TG 18:2_34:4

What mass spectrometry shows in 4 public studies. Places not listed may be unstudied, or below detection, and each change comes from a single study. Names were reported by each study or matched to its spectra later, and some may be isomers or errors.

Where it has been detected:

- blood serum (Homo sapiens) [1 study]
- blood plasma (Homo sapiens) [1 study]
- EO771 cells (Mus musculus) [1 study]

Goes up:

- 6 months after COVID-19 hospitalization vs healthy controls [EDTA blood plasma of adults]: 1.5x (n=28)
- palmitoleic acid (5 µM, 2 days) vs DMSO [mouse EO771 breast cancer cells]: 2.2x (n=3)

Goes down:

- lymphatic endothelial cell ablation (Lyve1-DTA) vs Lyve1-tdTomato control, both after tooth extraction [upper jaw bone around the first molar extraction site of 10-week-old mice]: 2.8x (n=6)